# Equol 4'-O-glucuronide

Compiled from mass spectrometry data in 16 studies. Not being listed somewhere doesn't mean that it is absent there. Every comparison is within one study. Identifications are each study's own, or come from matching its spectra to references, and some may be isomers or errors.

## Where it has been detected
  blood serum (Mus musculus): 9 studies
  blood serum (Rattus norvegicus): 3 studies
  blood serum (Bos taurus): 2 studies
  blood plasma (Mus musculus): 2 studies

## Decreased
  TDP-43 ALS model vs wild type — blood plasma of 12-week-old C57BL/6J mice — 1.7-fold (n=8)
  intratracheal LPS (8 h) vs saline — serum of male C57BL/6 mice — 65-fold (n=5)
  E. coli bladder infection (day 3) vs uninfected — blood serum of female C57BL/6 mice — 3.3-fold (n=6)
  broad-spectrum antibiotics vs untreated, both uninfected — blood serum of female C57BL/6 mice — quantified only in uninfected control (n=6)